Benzoylcarnitine

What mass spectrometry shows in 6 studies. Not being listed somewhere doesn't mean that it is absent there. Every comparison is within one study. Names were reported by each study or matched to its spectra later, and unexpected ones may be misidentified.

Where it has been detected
blood plasma (Homo sapiens) | 3 studies
colon (Homo sapiens) | 1 study
urine (Homo sapiens) | 1 study
blood serum (Mus musculus) | 1 study

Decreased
left-sided tubular adenocarcinoma vs matched normal colon — left colon tissue from colorectal cancer patients — 2x (n=10)
right-sided tubular adenocarcinoma vs normal right colon — right colon tissue from colorectal cancer patients — 2x (n=10)